## Plasma lipids and acylcarnitines in rhesus macaques at necropsy versus an early time point of Plasmodium knowlesi infection

Rhesus macaques were infected intravenously with Plasmodium knowlesi sporozoites and followed through acute primary infection, with necropsies scheduled during the log phase or at peak parasitaemia. EDTA plasma taken immediately before necropsy is compared with plasma from the first sampling point of the time course. Lipids and acylcarnitines were quantified by flow-injection tandem mass spectrometry with a targeted commercial kit.

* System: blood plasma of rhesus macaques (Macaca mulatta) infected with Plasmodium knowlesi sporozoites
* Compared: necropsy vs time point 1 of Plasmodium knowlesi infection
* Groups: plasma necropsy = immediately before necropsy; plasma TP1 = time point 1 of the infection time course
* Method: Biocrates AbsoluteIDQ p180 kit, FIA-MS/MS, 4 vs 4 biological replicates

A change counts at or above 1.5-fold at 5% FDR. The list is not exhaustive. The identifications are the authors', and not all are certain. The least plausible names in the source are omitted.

Of 110 compounds compared, 1 was higher and 7 lower in “plasma necropsy” than in “plasma TP1”.

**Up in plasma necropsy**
compound,fold change,consistent replicates,q
CAR 3:0;O2 or CAR 4:0;O,3.4×,4/4,0.002

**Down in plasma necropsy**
name,fold change,consistent replicates,q
LPC 17:0,6.9×,4/4,0.001
LPC 18:2,5.7×,4/4,0.0005
LPC 18:1,5×,4/4,0.001
LPC 16:0,5×,4/4,0.002
LPC 20:3,3.8×,4/4,0.002
LPC 16:1,3.6×,4/4,0.004
LPC 20:4,2.9×,4/4,0.002

Every lysophosphatidylcholine in the list is lower at necropsy, across saturated, mono- and polyunsaturated species. The change builds gradually over the later time points and also appears in bone marrow plasma, which fits progression of blood-stage infection better than a one-off sampling artefact. The one rise in the list is a short hydroxylated or dicarboxylic acylcarnitine, whose isomer cannot be resolved by this method.